## Polar metabolites in feces of young breastfed human infants at risk of allergy: vaginally delivered, no later allergy

Stool was collected from infants younger than 16 weeks who were exclusively breastfed and had a family history of allergy, within a trial cohort followed through the first year. This group was born vaginally and developed no allergy during that year. Polar and semi-polar metabolites, including amino acids, nucleobases, acylcarnitines and B vitamins, were measured by targeted liquid chromatography–mass spectrometry in positive ion mode after dry-weight normalization.

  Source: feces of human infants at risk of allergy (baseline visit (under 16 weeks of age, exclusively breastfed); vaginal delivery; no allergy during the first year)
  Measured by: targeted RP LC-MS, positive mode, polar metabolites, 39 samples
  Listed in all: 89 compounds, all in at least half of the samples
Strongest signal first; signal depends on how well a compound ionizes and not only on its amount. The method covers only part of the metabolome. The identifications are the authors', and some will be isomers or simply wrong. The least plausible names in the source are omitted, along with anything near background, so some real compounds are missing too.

rank,compound,detected_in
1,Leucine,39/39
2,Phenylalanine,39/39
3,Proline,39/39
4,Creatine,39/39
5,Glutamic acid,39/39
6,Choline,39/39
7,Isoleucine,39/39
8,Hypoxanthine,39/39
9,Deoxycarnitine,39/39
10,Xanthine,39/39
11,N-Acetylneuraminic acid,39/39
12,Tyrosine,39/39
13,Valine,39/39
14,Carnitine,39/39
15,Nicotinic acid,39/39
16,Adenine,39/39
17,CAR 16:0,39/39
18,Methionine,39/39
19,CAR 10:0,39/39
20,Betaine,39/39
21,CAR 2:0,37/39
22,Tyramine,37/39
23,CAR 12:0,39/39
24,Arginine,39/39
25,N-Acetylputrescine,39/39
26,Urocanic acid,39/39
27,5-Aminopentanoic acid,26/39
28,CAR 14:0,39/39
29,CAR 16:1,39/39
30,Kynurenic acid,39/39
31,CAR 8:0,33/39
32,Creatinine,39/39
33,Threonine,39/39
34,Guanine,39/39
35,Alanine,39/39
36,Cytosine,37/39
37,Pipecolic acid,39/39
38,ADMA,39/39
39,Riboflavin,39/39
40,CAR 6:0,32/39
41,Urea,33/39
42,Uracil,39/39
43,Adenosine,39/39
44,N-Acetylarginine,39/39
45,Agmatine,38/39
46,N-Acetylglutamine,39/39
47,"N6,N6,N6-Trimethyllysine",39/39
48,Gly-Pro,39/39
49,CAR 5:0,37/39
50,Cadaverine,39/39
51,1-Methylxanthine,38/39
52,CAR 4:0,35/39
53,Caffeine,39/39
54,Thymine,37/39
55,Methionine sulfoxide,39/39
56,gamma-Glu-Ala,37/39
57,gamma-Glu-Gln,39/39
58,4-Hydroxyproline,38/39
59,Cytidine,39/39
60,5-Hydroxytryptophan,39/39
61,Putrescine,39/39
62,CAR 3:0,32/39
63,Xanthurenic acid,39/39
64,N-Acetyltryptophan,37/39
65,8-Hydroxy-2'-deoxyguanosine,38/39
66,Neopterin,39/39
67,Argininosuccinic acid,32/39
68,Histamine,35/39
69,CAR 8:1,28/39
70,5-Methyluridine,29/39
71,Theobromine,36/39
72,Ethanolamine,36/39
73,Paraxanthine,37/39
74,CAR 5:1,31/39
75,N-Acetyltyrosine,37/39
76,Carnosine,38/39
77,4-Pyridoxic acid,25/39
78,Indole-3-acetic acid,37/39
79,Homoarginine,33/39
80,Glutathione,31/39
81,Kynurenine,32/39
82,Phenethylamine,22/39
83,Trimethylamine N-oxide,25/39
84,"N2,N2-Dimethylguanosine",25/39
85,4-Guanidinobutanoic acid,31/39
86,Guanidoacetic acid,32/39
87,5-Methylcytidine,34/39
88,Pyridoxine,24/39
89,5-Hydroxylysine,28/39

Free amino acids such as leucine, phenylalanine and proline lead the list, followed by creatine, glutamate, choline, isoleucine and purine bases such as hypoxanthine and xanthine. A series of acylcarnitines from acetyl- to palmitoylcarnitine is also detected. N-acetylneuraminic acid (sialic acid), a building block of human milk oligosaccharides, ranks fairly high.